# Glucuronic acid 1-phosphate

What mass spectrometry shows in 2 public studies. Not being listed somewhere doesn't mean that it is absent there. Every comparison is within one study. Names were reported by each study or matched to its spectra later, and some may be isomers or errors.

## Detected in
• liver (Mus musculus): 1 study
• embryonic stem cells (Mus musculus): 1 study

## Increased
• high-fat diet vs standard diet, wild type [liver of adult male C57BL/6J mice]: 2.4x (n=5)
• high-fat diet vs standard diet, NQO1 transgenic [liver of adult male C57BL/6J mice]: 2.5x (n=5)